# TG 50:7

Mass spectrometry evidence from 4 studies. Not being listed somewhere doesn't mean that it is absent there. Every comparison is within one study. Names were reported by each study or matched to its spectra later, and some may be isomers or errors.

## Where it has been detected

  cultured cells (Chaetoceros tenuissimus)  1 study
  breast milk (Homo sapiens)  1 study
  leaf (Solanum lycopersicum)  1 study
  ocean water column (microbial community)  1 study